**Ileal content metabolites in broiler chickens after LPS immune stress versus saline injection (negative-mode LC-MS)**

Male Arbor Acres broiler chicks received intraperitoneal injections of lipopolysaccharide from Escherichia coli O55:B5, or saline, on days 14, 15 and 16, and their ileal contents were collected on day 17. LPS is a bacterial cell-wall component that triggers a systemic inflammatory response through Toll-like receptor 4, and is widely used to model immune stress in poultry. Half of the birds on each side were fed a basal diet and half were fed the same diet supplemented with chlorogenic acid, a dietary polyphenol, so this comparison pools both diets. Ileal contents hold a mixture of feed residues, host secretions and metabolites made by the gut microbiota.

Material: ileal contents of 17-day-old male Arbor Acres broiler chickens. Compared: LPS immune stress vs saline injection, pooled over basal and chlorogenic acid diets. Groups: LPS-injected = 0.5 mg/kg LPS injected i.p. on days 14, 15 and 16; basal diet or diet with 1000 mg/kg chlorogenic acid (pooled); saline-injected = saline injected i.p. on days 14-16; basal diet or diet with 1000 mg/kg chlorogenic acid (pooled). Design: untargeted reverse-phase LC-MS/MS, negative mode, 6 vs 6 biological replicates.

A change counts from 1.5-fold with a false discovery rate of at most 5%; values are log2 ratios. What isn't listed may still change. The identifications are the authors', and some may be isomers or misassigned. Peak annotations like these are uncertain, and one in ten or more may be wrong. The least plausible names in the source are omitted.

Of 60 compounds tested, 1 was higher and none lower in “LPS-injected” than in “saline-injected”.

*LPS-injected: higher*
- Acetylglycine: +1.7, 6/6 agree

Acetylglycine, an N-acylated glycine, was higher after LPS than after saline injection. Because ileal contents combine host, dietary and microbial sources, the origin of this change cannot be assigned from these data. Each side includes birds fed either diet.